# Fecal short-chain fatty acids in mice eight weeks after ionizing radiation versus sham

Mice were exposed to ionizing radiation or sham-treated, and feces were collected eight weeks later. Short-chain fatty acids in the feces were then quantified by targeted gas chromatography–mass spectrometry. These acids are fermentation products of the gut microbiota, and they are thought to link gut bacteria to host physiology, including the brain. Radiation can lastingly disturb the intestinal lining and its microbial community.

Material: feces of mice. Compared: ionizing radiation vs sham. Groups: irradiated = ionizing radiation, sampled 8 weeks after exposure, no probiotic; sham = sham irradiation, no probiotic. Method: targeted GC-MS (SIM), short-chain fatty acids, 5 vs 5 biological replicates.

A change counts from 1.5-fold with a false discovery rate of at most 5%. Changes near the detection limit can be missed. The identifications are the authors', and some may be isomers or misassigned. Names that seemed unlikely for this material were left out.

Of 8 compounds compared, 5 were higher and none lower in “irradiated” than in “sham”.

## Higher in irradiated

| metabolite | fold change | replicates agreeing |
| --- | --- | --- |
| Valeric acid | 3.7-fold | 5/5 |
| Isocaproic acid | 3.5-fold | 5/5 |
| Butyric acid | 2.3-fold | 5/5 |
| Isovaleric acid | 2.1-fold | 5/5 |
| Isobutyric acid | 2.1-fold | 5/5 |

The acids that rise are mostly the minor ones: valeric, isocaproic and the branched-chain isobutyric and isovaleric acids, which come largely from bacterial fermentation of amino acids rather than fibre. Butyric acid also increases. The radiation dose was not stated.